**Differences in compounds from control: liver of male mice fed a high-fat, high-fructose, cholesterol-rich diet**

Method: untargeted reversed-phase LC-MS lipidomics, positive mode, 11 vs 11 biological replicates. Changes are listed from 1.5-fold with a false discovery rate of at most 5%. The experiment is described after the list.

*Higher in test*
molecule,factor,replicates_agreeing
PE 18:1_22:5,5.9×,9/11
TG 56:6,5.3×,11/11
SM 18:1;O2/16:0;O,4.6×,11/11
PC 20:2_20:4,4.4×,11/11
TG 48:5,4.4×,11/11
TG 48:4,4.3×,11/11
TG 16:0_18:1_20:4,4.1×,11/11
PE 20:2_20:4,4×,11/11
Coenzyme Q10,3.8×,11/11
LPE 22:5,3.6×,11/11
PC 18:1_22:5,2.7×,11/11
PE 16:0_20:5,2.7×,11/11
TG 56:8,2.6×,9/11
Coenzyme Q9,2.5×,11/11
TG 50:6,2.4×,11/11
TG 12:0_16:1_18:1,2.3×,11/11
DG 16:2_18:2,2.2×,11/11
TG 16:1_17:1_18:2 or TG 15:0_18:2_18:2,2.1×,10/11
TG 50:5,2.1×,11/11
TG 14:1_16:1_18:2,2×,11/11
PI 18:1_18:2,2×,10/11
TG 14:0_16:1_18:2,1.9×,11/11
TG 14:0_16:1_18:1 or TG 16:0_16:1_16:1,1.9×,11/11
TG 52:5,1.8×,10/11
TG 16:1_16:1_17:1,1.8×,11/11
PE 16:0_18:1,1.8×,11/11
LPE 20:5,1.8×,11/11
TG 12:0_16:0_18:1 or TG 14:0_16:0_16:1,1.7×,11/11
LPC 22:4,1.7×,11/11
PC 40:4,1.7×,10/11
PS 16:0_22:6,1.7×,11/11
TG 49:2,1.6×,11/11
TG 15:0_16:0_18:1,1.6×,10/11
TG 10:0_16:0_18:2,1.6×,11/11
PI 36:4,1.5×,10/11
TG 54:7,1.5×,10/11
DG 34:2,1.5×,10/11

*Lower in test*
molecule,factor,replicates_agreeing
PC 38:2,4.8×,7/7
PC 20:3_20:4,3.1×,11/11
PC 20:4_22:6,2.8×,11/11
CAR 20:1,2.6×,11/11
PC 14:0_22:6,2.6×,11/11
PC 34:4,2.4×,11/11
PC 16:1_22:6,2.3×,11/11
PC 42:9,2.3×,7/7
PC 16:0_22:6,2.2×,11/11
LPS 20:4,2.2×,11/11
PC 18:2_20:4,2.1×,11/11
GlcCer 40:1;O2,2.1×,8/8
TG 52:1,1.9×,11/11
PS 18:1_20:4,1.9×,11/11
PC 38:7,1.9×,11/11
CAR 18:1,1.8×,11/11
CAR 18:0,1.8×,11/11
LPC 22:6,1.7×,11/11
LPC 16:1,1.7×,11/11
PC 38:1,1.7×,7/7
PC 16:1_20:4,1.6×,11/11
PC 32:2,1.6×,7/8
PC 38:3,1.6×,11/11
PC 36:4,1.6×,11/11
DG 18:0_18:1,1.5×,11/11
PI 38:4,1.5×,11/11
PC 42:7,1.5×,11/11
DG 18:1_20:1,1.5×,11/11
LPC 20:2,1.5×,11/11
PC 40:6,1.5×,11/11
PC 38:4,1.5×,11/11

The comparison: hepatocyte PGC-1α4 overexpression vs Alb-Cre control, males on MASLD diet. Male mice overexpressing PGC-1α4 in hepatocytes were compared with Alb-Cre littermate controls after 12 weeks on a high-fat, high-fructose, 2% cholesterol diet started at 5 weeks of age. PGC-1α4 is a short isoform of the PGC-1α coactivator that is induced by glucagon and increases PPARγ activity, favouring lipid uptake and storage in hepatocyte lipid droplets. Liver lipids were profiled by untargeted reversed-phase LC-MS in positive mode.

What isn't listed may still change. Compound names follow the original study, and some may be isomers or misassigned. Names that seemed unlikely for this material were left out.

Triglycerides make up much of the increases, together with coenzymes Q9 and Q10 and PE species with 22:5 or 20:5 chains. On the other side, most phosphatidylcholines bearing 22:6 or 20:4 chains and the long-chain acylcarnitines CAR 18:0, 18:1 and 20:1 decrease. The same directions appear in transgenic females.